# 14-Methylhexadecanoic acid

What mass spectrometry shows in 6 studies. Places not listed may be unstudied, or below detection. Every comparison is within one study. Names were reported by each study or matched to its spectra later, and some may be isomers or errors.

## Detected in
feces (Homo sapiens) | 2 studies
jejunum (Bos grunniens) | 1 study
jejunum (Bos grunniens with Escherichia coli) | 1 study
jejunum (Bos grunniens with Escherichia coli with Pediococcus pentosaceus) | 1 study
rumen fluid (Bos taurus) | 1 study
cecal contents (Mus musculus) | 1 study
colonic contents (Ovis aries) | 1 study

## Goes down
human feces; infants vs their mothers: 1.7-fold (n=65)